Cer 18:1;O2/18:0

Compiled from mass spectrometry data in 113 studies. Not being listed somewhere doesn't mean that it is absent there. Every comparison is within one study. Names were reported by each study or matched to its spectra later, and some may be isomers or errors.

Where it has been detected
- blood plasma (Homo sapiens); 9 studies
- blood serum (Homo sapiens); 7 studies
- liver (Mus musculus); 7 studies
- heart (Mus musculus); 6 studies
- blood serum (Mus musculus); 4 studies
- feces (Mus musculus); 3 studies
- brain (Mus musculus); 3 studies
- breast milk (Homo sapiens); 2 studies
- gastrocnemius muscle (Mus musculus); 2 studies
- blood plasma (Mus musculus); 2 studies
- skeletal muscle (Mus musculus); 2 studies
- colon contents (Mus musculus); 2 studies
- coelomic fluid (Azumapecten farreri); 1 study
- blood plasma (Canis lupus familiaris); 1 study
- lung (Canis lupus familiaris); 1 study
- lung (Canis lupus familiaris with Toxocara canis); 1 study
- uterus (Capra hircus); 1 study
- kidney marrow (Danio rerio); 1 study
- cecal contents (Gallus gallus); 1 study
- HCT116 cells (Homo sapiens); 1 study
- blood (Homo sapiens); 1 study
- HEK293T cells (Homo sapiens); 1 study
- iPSC-derived brain organoids (Homo sapiens); 1 study
- colorectal tumor (Homo sapiens); 1 study
- breast cancer xenograft (Homo sapiens with Mus musculus); 1 study
- breast cancer xenograft (Homo sapiens with Mus musculus with Gallus gallus); 1 study
- LIM1215 cells (Homo sapiens); 1 study
- left atrial appendage (Homo sapiens); 1 study
- tear fluid (Homo sapiens); 1 study
- seminal plasma (Homo sapiens); 1 study
- N/TERT-1 cells (Homo sapiens); 1 study
- 786-O xenograft tumor (Homo sapiens with Mus musculus); 1 study
- cortical organoids (Homo sapiens); 1 study
- bronchial epithelial lining fluid (Homo sapiens); 1 study
- sputum (Homo sapiens); 1 study
- Ramos cells (Homo sapiens); 1 study
- saliva (Homo sapiens); 1 study
- urine (Homo sapiens); 1 study
- feces (Homo sapiens); 1 study
- gingiva (Homo sapiens); 1 study
- uterine fluid (Homo sapiens); 1 study
- meningioma (Homo sapiens); 1 study
- HepG2 cells (Homo sapiens); 1 study
- AGS cells (Homo sapiens); 1 study
- AGS cells (Homo sapiens with Human gammaherpesvirus 4); 1 study
- OVCAR-8 cells (Homo sapiens); 1 study
- cerebral cortex (Homo sapiens); 1 study
- corpus callosum (Homo sapiens); 1 study
- PANC-1 cells (Homo sapiens); 1 study
- SW1990 cells (Homo sapiens); 1 study
- breast cancer cell lines (Homo sapiens); 1 study
- epidermis (Mus musculus); 1 study
- striatum (Mus musculus); 1 study
- EO771 cells (Mus musculus); 1 study
- cancer-associated adipocytes (Mus musculus); 1 study
- sperm (Mus musculus); 1 study
- heart left ventricle (Mus musculus); 1 study
- group 2 innate lymphoid cells (Mus musculus); 1 study
- skin wound (Mus musculus); 1 study
- feces (Mus musculus with Limosilactobacillus fermentum); 1 study
- colon (Mus musculus); 1 study
- C2C12 cells (Mus musculus); 1 study
- intestine (Mus musculus); 1 study
- hepatocytes (Mus musculus); 1 study
- milk (Mus musculus); 1 study
- colon contents (Mus musculus with Toxoplasma gondii); 1 study
- subcutaneous adipose tissue (Mus musculus); 1 study
- cecal content (Mus musculus); 1 study
- epididymal white adipose tissue (Mus musculus); 1 study
- visceral white adipose tissue (Mus musculus); 1 study
- embryonic stem cells (Mus musculus); 1 study
- kidney (Mus musculus); 1 study
- bone marrow-derived megakaryocytes (Mus musculus); 1 study
- cerebral cortex (Mus musculus); 1 study
- macrophages (Mus musculus); 1 study
- retina (Mus musculus); 1 study
- colon contents (Mus musculus with Trichinella spiralis); 1 study
- hippocampus (Mus musculus); 1 study
- articular cartilage (Mus musculus); 1 study
- alveolar macrophages (Mus musculus); 1 study
- skeletal muscle satellite cells (Ovis aries); 1 study
- blood plasma (Rattus norvegicus); 1 study
- cecal content (Rattus norvegicus); 1 study
- blood serum (Rattus norvegicus); 1 study
- feces (Rattus norvegicus); 1 study
- hippocampus (Rattus norvegicus); 1 study
- blood serum (Sus scrofa); 1 study
- backfat (Sus scrofa); 1 study
- abdominal subcutaneous adipose tissue (Sus scrofa); 1 study
- perivascular adipose tissue (Sus scrofa); 1 study
- bone marrow adipose tissue (Sus scrofa); 1 study
- mesenteric adipose tissue (Sus scrofa); 1 study
- epicardial adipose tissue (Sus scrofa); 1 study
- omental adipose tissue (Sus scrofa); 1 study
- subcutaneous adipose tissue (Sus scrofa); 1 study
- intermuscular adipose tissue (Sus scrofa); 1 study
- mammary adipose tissue (Sus scrofa); 1 study
- pericardial adipose tissue (Sus scrofa); 1 study
- perirenal adipose tissue (Sus scrofa); 1 study
- retroperitoneal adipose tissue (Sus scrofa); 1 study
- spleen-associated adipose tissue (Sus scrofa); 1 study
- heart (Sus scrofa); 1 study
- liver (Sus scrofa); 1 study
- bloodstream form (Trypanosoma brucei); 1 study
- blubber (Tursiops truncatus); 1 study

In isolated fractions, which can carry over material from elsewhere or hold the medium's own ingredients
- BV-2 cells, culture medium (Mus musculus); 1 study

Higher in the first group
- human AGS gastric carcinoma cells | C6-ceramide vs DMSO, uninfected cells | 2.1× (n=3)
- human AGS gastric carcinoma cells | C6-ceramide vs DMSO, EBV-infected cells | 7.4× (n=3)
- human EDTA blood plasma from adults in HLA-identical sibling stem cell transplant pairs | transplant recipients at acute GVHD onset vs healthy sibling donors | 2× (n=26)
- blood serum of male mice on a 60% high-fat diet | ApcMin/+ vs wild type, both on a high-fat diet | 2.1× (n=6)
- serum of adult COVID-19 patients without major comorbidities | fatal vs asymptomatic COVID-19 | 3.2× (n=16)
- serum of hospitalized COVID-19 patients | moderate vs mild COVID-19 | 1.7× (n=16)
- ceramide fraction of free lipids from epidermis of newborn mice | Fatp4 knockout vs heterozygous control | 9.2× (n=4)
- heart tissue of mice | two-hit HFpEF (high-fat diet + L-NAME) vs control | 1.8× (n=3)
- human HepG2 hepatoma cells | palmitate (0.25 mM, 24 h) vs untreated | 1.8× (n=3)
- lenses of wild-type C57BL/6J mice | postnatal day 3 vs embryonic day 18 | 2.7× (n=4)
- liver of young male C57BL/6J mice | 30% cellulose fiber diet vs regular diet | 3.2× (n=5)
- liver of mice | female vs male, both XY sex chromosomes | 4.2× (n=11)
- liver of mice | female vs male, both XX sex chromosomes | 4.4× (n=10)
- liver of male ICR mice | high-fat diet vs control diet | 2.3× (n=6)
- human Ramos Burkitt lymphoma cells | oligomycin (1 µM overnight) vs untreated, BCR knockout | 2.6× (n=4)
- human Ramos Burkitt lymphoma cells | BCR knockout vs wild type, both with oligomycin (1 µM overnight) | 2× (n=4)
- skeletal muscle of adult male C57BL/6J mice | high-fat diet vs standard diet, wild type | 1.6× (n=5)
- cultured skeletal muscle satellite cells isolated from longissimus dorsi of 1-day-old Hu sheep | insulin adipogenic induction vs uninduced | 1.6× (n=6)

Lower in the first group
- human AGS gastric carcinoma cells | Epstein-Barr virus infected vs uninfected, both untreated | 3.3× (n=3)
- human AGS gastric carcinoma cells | Epstein-Barr virus infected vs uninfected, both DMSO-treated | 2.5× (n=3)
- ceramide fraction of free lipids from epidermis of newborn mice | Fatp4 knockout with Fatp1 transgene vs Fatp4 knockout | 10× (n=4)
- human HCT116 colorectal cancer cells | ECI2 overexpression vs negative control vector | 5.3× (n=3)
- early milk (lactation days 1-3 composite) of mouse dams | maternal MASLD with impaired litters vs control dams | 1.9× (n=17)
- early milk (lactation days 1-3 composite) of mouse dams | maternal MASLD with resilient litters vs control dams | 2.2× (n=18)